## S-Adenosylhomocysteine (entries 1 to 203 of 407)

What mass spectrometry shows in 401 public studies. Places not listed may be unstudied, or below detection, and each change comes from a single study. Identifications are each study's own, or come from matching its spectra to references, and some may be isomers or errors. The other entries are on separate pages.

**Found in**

* liver (Mus musculus)	32 studies
* blood plasma (Homo sapiens)	16 studies
* blood serum (Mus musculus)	13 studies
* blood serum (Homo sapiens)	11 studies
* urine (Homo sapiens)	9 studies
* blood (Homo sapiens)	8 studies
* brain (Mus musculus)	7 studies
* heart (Mus musculus)	6 studies
* feces (Mus musculus)	6 studies
* hippocampus (Mus musculus)	5 studies
* blood plasma (Mus musculus)	4 studies
* cultured cells (Schizosaccharomyces pombe)	4 studies
* head (Drosophila melanogaster)	3 studies
* cultured cells (Escherichia coli)	3 studies
* red blood cells (Homo sapiens)	3 studies
* cerebral cortex (Mus musculus)	3 studies
* RAW264.7 cells (Mus musculus)	3 studies
* colon (Mus musculus)	3 studies
* gastrocnemius muscle (Mus musculus)	3 studies
* blood serum (Rattus norvegicus)	3 studies
* liver (Rattus norvegicus)	3 studies
* blood serum (Sus scrofa)	3 studies
* intestinal contents (Cyprinus carpio)	2 studies
* liver (Eleutheronema tetradactylum)	2 studies
* cecal contents (Gallus gallus)	2 studies
* HEK293 cells (Homo sapiens)	2 studies
* HepG2 cells (Homo sapiens)	2 studies
* A549 cells (Homo sapiens)	2 studies
* colon (Homo sapiens)	2 studies
* HEK293T cells (Homo sapiens)	2 studies
* breast milk (Homo sapiens)	2 studies
* THP-1 cells (Homo sapiens)	2 studies
* cultured cells (Komagataella phaffii)	2 studies
* intestinal contents (Larimichthys crocea)	2 studies
* cultured cells (Microcystis aeruginosa)	2 studies
* lung (Mus musculus)	2 studies
* hepatocellular carcinoma (Mus musculus)	2 studies
* skeletal muscle (Mus musculus)	2 studies
* liver tumor (Mus musculus)	2 studies
* kidney (Mus musculus)	2 studies
* quadriceps muscle (Mus musculus)	2 studies
* bone marrow-derived macrophages (Mus musculus)	2 studies
* liver (Oncorhynchus mykiss)	2 studies
* grain (Oryza sativa)	2 studies
* longissimus dorsi muscle (Ovis aries)	2 studies
* cultured cells (Prochlorococcus marinus)	2 studies
* cultured cells (Saccharomyces cerevisiae)	2 studies
* immature Sertoli cells (Sus scrofa)	2 studies
* biceps femoris muscle (Sus scrofa)	2 studies
* salivary gland (Aedes aegypti)	1 study
* skin (Ahaetulla prasina)	1 study
* leaf (Amaranthus caudatus)	1 study
* seed (Amaranthus caudatus)	1 study
* leaf (Amaranthus cruentus)	1 study
* seed (Amaranthus cruentus)	1 study
* leaf (Amaranthus hypochondriacus)	1 study
* seed (Amaranthus hypochondriacus)	1 study
* jejunal contents (Anas platyrhynchos)	1 study
* hemolymph (Apis mellifera)	1 study
* body wall (Apostichopus japonicus)	1 study
* liver (Aquarana catesbeiana)	1 study
* leaf (Arabidopsis lyrata)	1 study
* root (Arabidopsis thaliana)	1 study
* leaf (Arabidopsis thaliana)	1 study
* leaf (Arabidopsis thaliana with Pseudomonas syringae)	1 study
* mycelium (Aspergillus fumigatus)	1 study
* leaf (Avena sativa)	1 study
* coelomic fluid (Azumapecten farreri)	1 study
* brain (Bombus terrestris)	1 study
* hemolymph (Bombus terrestris)	1 study
* whole organism (Bombyx mori)	1 study
* Malpighian tubules (Bombyx mori)	1 study
* liver (Bos grunniens)	1 study
* jejunum (Bos grunniens)	1 study
* jejunum (Bos grunniens with Escherichia coli)	1 study
* jejunum (Bos grunniens with Escherichia coli with Pediococcus pentosaceus)	1 study
* liver (Bos taurus)	1 study
* young adult (Caenorhabditis elegans)	1 study
* leaf (Camellia sinensis)	1 study
* cultured cells (Candida albicans)	1 study
* cultured cells (Candida glabrata)	1 study
* cultured cells (Candidatus Fonsibacter ubiquis)	1 study
* ovary (Canis lupus familiaris)	1 study
* skeletal muscle (Capra hircus)	1 study
* ovary (Capra hircus)	1 study
* uterus (Capra hircus)	1 study
* shoot apical meristem (Carica papaya)	1 study
* antler tip mesenchyme (Cervus nippon)	1 study
* cultured cells (Chaetoceros affinis)	1 study
* seed (Chenopodium album)	1 study
* seed (Chenopodium formosanum)	1 study
* seed (Chenopodium quinoa)	1 study
* cultured cells (Chlamydomonas reinhardtii)	1 study
* cultured cells (Chlorella)	1 study
* Vero cells (Chlorocebus aethiops)	1 study
* cultured cells (Chromochloris zofingiensis)	1 study
* cultured cells (Coscinodiscus radiatus)	1 study
* cultured cells (Coscinodiscus radiatus with Marinobacter sp. CS1)	1 study
* cultured cells (Coscinodiscus radiatus with Mameliella sp. CS4)	1 study
* sperm (Crassostrea gigas)	1 study
* oocytes (Crassostrea gigas)	1 study
* CHO cells (Cricetulus griseus)	1 study
* root (Cucurbita pepo)	1 study
* mycelium (Cytospora chrysosperma)	1 study
* mycelium (Diaporthe nobilis with Bacillus velezensis)	1 study
* whole body (Drosophila melanogaster)	1 study
* gut (Eisenia fetida)	1 study
* brain (Eleutheronema tetradactylum)	1 study
* hepatopancreas (Eriocheir sinensis)	1 study
* cultured cells (Fistulifera pelliculosa)	1 study
* lung (Gallus gallus)	1 study
* lung (Gallus gallus with Avian orthoavulavirus 1)	1 study
* ileal contents (Gallus gallus)	1 study
* cecum (Gallus gallus)	1 study
* jejunal contents (Gallus gallus)	1 study
* feces (Gallus gallus)	1 study
* liver (Gallus gallus)	1 study
* subcutaneous adipose tissue (Gallus gallus domesticus)	1 study
* cultured cells (Gephyrocapsa oceanica)	1 study
* leaf (Ginkgo biloba)	1 study
* mycelium (Glomerella cingulata)	1 study
* root (Glycine max)	1 study
* seed (Glycine max)	1 study
* SiHa cells (Homo sapiens)	1 study
* liver (Homo sapiens)	1 study
* heart (Homo sapiens)	1 study
* HONE-1 cells (Homo sapiens)	1 study
* myometrium (Homo sapiens)	1 study
* HAP1 cells (Homo sapiens)	1 study
* colorectal tumor (Homo sapiens)	1 study
* NCI-H28 cells (Homo sapiens)	1 study
* vaginal secretion (Homo sapiens)	1 study
* HCT116 cells (Homo sapiens)	1 study
* Huh7 cells (Homo sapiens)	1 study
* H1792 cells (Homo sapiens)	1 study
* colostrum (Homo sapiens)	1 study
* HK-2 cells (Homo sapiens)	1 study
* U2OS cells (Homo sapiens)	1 study
* dried blood spot (Homo sapiens)	1 study
* stomach (Homo sapiens)	1 study
* diabetic foot ulcer (Homo sapiens with Staphylococcus aureus)	1 study
* AGS cells (Homo sapiens)	1 study
* THLE-2 cells (Homo sapiens)	1 study
* left atrial appendage (Homo sapiens)	1 study
* monocytes (Homo sapiens)	1 study
* skin fibroblasts (Homo sapiens)	1 study
* feces (Homo sapiens)	1 study
* A549 cells (Homo sapiens with Alphainfluenzavirus influenzae)	1 study
* glioma cells (Homo sapiens)	1 study
* pluripotent stem cells (Homo sapiens)	1 study
* definitive endoderm (Homo sapiens)	1 study
* kidney (Homo sapiens)	1 study
* podocytes (Homo sapiens)	1 study
* gastric cancer cell lines (Homo sapiens)	1 study
* A2780/DDP cells (Homo sapiens)	1 study
* H1975 cells (Homo sapiens)	1 study
* breast (Homo sapiens)	1 study
* bronchial epithelial lining fluid (Homo sapiens)	1 study
* Ramos cells (Homo sapiens)	1 study
* B cells (Homo sapiens with Human gammaherpesvirus 4)	1 study
* PC-3M cells (Homo sapiens)	1 study
* ciPTEC cells (Homo sapiens)	1 study
* Calu-3 cells (Homo sapiens)	1 study
* skin (Homo sapiens)	1 study
* patient-derived xenograft tumor (Homo sapiens with Mus musculus)	1 study
* breast tumor (Homo sapiens)	1 study
* leukocytes (Homo sapiens)	1 study
* MIA PaCa-2 cells (Homo sapiens)	1 study
* SCC13 cells (Homo sapiens)	1 study
* semen (Homo sapiens)	1 study
* MCF-7 cells (Homo sapiens)	1 study
* MDA-MB-231 cells (Homo sapiens)	1 study
* ciPTEC-14.4 cells (Homo sapiens)	1 study
* activated T cells (Homo sapiens)	1 study
* skeletal muscle (Homo sapiens)	1 study
* glioblastoma xenograft (Homo sapiens with Mus musculus)	1 study
* cerebrospinal fluid (Homo sapiens)	1 study
* regulatory T cells (Homo sapiens)	1 study
* ascending aorta (Homo sapiens)	1 study
* OVCAR-8 cells (Homo sapiens)	1 study
* 786-O cells (Homo sapiens)	1 study
* in vitro-differentiated adipocytes (Homo sapiens)	1 study
* pancreas (Homo sapiens)	1 study
* Panc 10.05 cells (Homo sapiens)	1 study
* ISE6 cells (Ixodes scapularis)	1 study
* ISE6 cells (Ixodes scapularis with Anaplasma phagocytophilum)	1 study
* ISE6 cells (Ixodes scapularis with Rickettsia buchneri)	1 study
* leaf (Kandelia obovata)	1 study
* mycelium (Kitasatospora aureofaciens)	1 study
* anterior insular cortex (Macaca fascicularis)	1 study
* parietal cortex (Macaca fascicularis)	1 study
* primary visual cortex (Macaca fascicularis)	1 study
* colon (Macaca fascicularis)	1 study
* hemolymph (Macrobrachium rosenbergii)	1 study
* hepatopancreas (Macrobrachium rosenbergii)	1 study
* root (Medicago sativa)	1 study
* leaf (Medicago sativa)	1 study
* seed (Medicago truncatula)	1 study
* cultured cells (Mesotaenium endlicherianum)	1 study
* glioblastoma (Mus musculus)	1 study
* duodenal contents (Mus musculus)	1 study
* jejunal contents (Mus musculus)	1 study
* ileal contents (Mus musculus)	1 study